== Ser-Tyr ==

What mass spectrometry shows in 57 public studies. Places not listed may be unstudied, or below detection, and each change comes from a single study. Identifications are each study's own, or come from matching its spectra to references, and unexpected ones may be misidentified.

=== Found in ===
* feces (Mus musculus)  8 studies
* feces (Homo sapiens)  5 studies
* saliva (Homo sapiens)  3 studies
* liver (Mus musculus)  3 studies
* colon contents (Mus musculus)  3 studies
* cecal contents (Mus musculus)  2 studies
* intestinal contents (Acrossocheilus fasciatus)  1 study
* cultured cells (Alexandrium pacificum)  1 study
* whole plant (Arabidopsis thaliana)  1 study
* fruiting body (Auricularia heimuer)  1 study
* cultured cells (Bacillus siamensis)  1 study
* liver (Bos grunniens)  1 study
* rumen fluid (Bos grunniens)  1 study
* feces (Bos taurus)  1 study
* inflorescence (Cannabis sativa)  1 study
* liver (Capra hircus)  1 study
* leaf (Chimonobambusa quadrangularis)  1 study
* intestinal contents (Cyprinus carpio)  1 study
* cultured cells (Escherichia coli)  1 study
* intestinal contents (Gallus gallus)  1 study
* cecum (Gallus gallus)  1 study
* jejunal contents (Gallus gallus)  1 study
* blood serum (Homo sapiens)  1 study
* HepG2 cells (Homo sapiens)  1 study
* vagina (Homo sapiens)  1 study
* HK-2 cells (Homo sapiens)  1 study
* blood plasma (Homo sapiens)  1 study
* biliary organoids (Homo sapiens)  1 study
* intestinal contents (Micropterus salmoides)  1 study
* intestinal contents (Mus musculus)  1 study
* intestine (Mus musculus)  1 study
* colonic contents (Mus musculus)  1 study
* gut contents (Mus musculus)  1 study
* cultured cells (Nostoc sp.)  1 study
* feces (Rattus norvegicus)  1 study
* midgut (Sesamia inferens)  1 study
* mycelium (Verticillium dahliae)  1 study
* fermented vegetable (microbial community with Brassica napus with Allium chrysanthum)  1 study

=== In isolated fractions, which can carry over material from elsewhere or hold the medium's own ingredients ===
* cell suspension culture, soluble fraction (Arabidopsis thaliana)  1 study
* cultured cells, outer membrane vesicles (Lactococcus lactis)  1 study
* cultured cells, culture medium (Rhizopus microsporus)  1 study

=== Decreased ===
* phenanthrene-9,10-dione (2 h) vs DMSO vehicle — human Hep-G2 hepatoblastoma cells — 3-fold (n=4)
* 30% inulin fiber diet vs regular diet — liver of young male C57BL/6J mice — 5.1-fold (n=5)